## TG 52:8

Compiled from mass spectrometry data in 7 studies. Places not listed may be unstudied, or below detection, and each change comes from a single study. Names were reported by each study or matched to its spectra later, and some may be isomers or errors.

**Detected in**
• cultured cells (Chaetoceros tenuissimus)	1 study
• seed (Chenopodium album)	1 study
• seed (Chenopodium quinoa)	1 study
• Huh7 cells (Homo sapiens)	1 study
• breast milk (Homo sapiens)	1 study
• blood plasma (Homo sapiens)	1 study
• heart (Mus musculus)	1 study
• ocean water column (microbial community)	1 study

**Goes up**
• Taz knockout vs wild type, both on control chow [heart of mice]: 12-fold (n=6)

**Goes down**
• nicotinamide riboside chow (8 weeks) vs control chow, Taz knockout [heart of mice]: 2.4-fold (n=6)